# 5-Hydroxydecanoic acid

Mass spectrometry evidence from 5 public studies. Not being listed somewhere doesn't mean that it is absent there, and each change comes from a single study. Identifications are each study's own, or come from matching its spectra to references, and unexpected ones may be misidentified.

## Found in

- blood serum (Homo sapiens) — 2 studies
- feces (Felis catus) — 1 study
- colostrum (Homo sapiens) — 1 study
- blood serum (Mus musculus) — 1 study